Title: Positive-mode LC-MS metabolites in intestinal contents of control male Sprague-Dawley rats

Intestinal contents were collected from untreated male Sprague-Dawley rats that served as controls in a migraine model study. They were profiled by untargeted reversed-phase LC-MS in positive ionization mode. Gut contents mix host secretions, undigested diet and products of the resident microbial community.

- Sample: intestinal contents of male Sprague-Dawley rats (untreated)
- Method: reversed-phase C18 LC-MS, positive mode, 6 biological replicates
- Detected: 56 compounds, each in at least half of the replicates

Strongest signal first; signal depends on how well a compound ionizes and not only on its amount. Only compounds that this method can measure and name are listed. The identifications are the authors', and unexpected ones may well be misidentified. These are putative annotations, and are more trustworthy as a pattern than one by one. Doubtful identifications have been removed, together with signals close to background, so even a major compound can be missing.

- Nicotinic acid
- Valine
- LPC 18:0
- Adenine
- Sphinganine
- Leu-Pro
- Sphingosine
- Urocanic acid
- 3-Hydroxy-12-ketolithocholic acid
- Thymine
- Cytosine
- Deoxyadenosine
- Val-Pro
- Phytosphingosine
- 5-Hydroxyindoleacetic acid
- LPE 18:0
- LPC 16:0
- Indole
- Stearoyl ethanolamide
- Spermidine
- CAR 18:0
- N-Acetylgalactosamine
- Gly-Leu
- Ala-Pro
- 1-Methylguanine
- Ala-Ile
- MG 18:0
- Riboflavin
- LPE 18:1
- LPC O-18:0
- Methionine sulfoxide
- Indoleacrylic acid
- LPE 18:2
- Deoxyguanosine
- alpha-Tocopherol
- Val-Phe
- Cytidine
- Gly-Tyr
- Ala-Tyr
- N-Acetyltryptophan
- N8-Acetylspermidine
- CAR 3:0
- gamma-Glu-Phe
- Bilirubin
- Tyr-Ala
- Glycitein
- Biliverdin
- CAR 6:0
- Biotin
- LPC 17:0
- LPE 16:1
- Taurodeoxycholic acid
- Histamine
- LPE 20:4
- LPC 22:5
- Thiamine

Nicotinic acid and valine rank highest. Many short dipeptides, nucleobases and the sphingoid bases sphinganine, sphingosine and phytosphingosine are detected, consistent with digestion and microbial breakdown. The bile pigments bilirubin and biliverdin and bacterial indole are also present.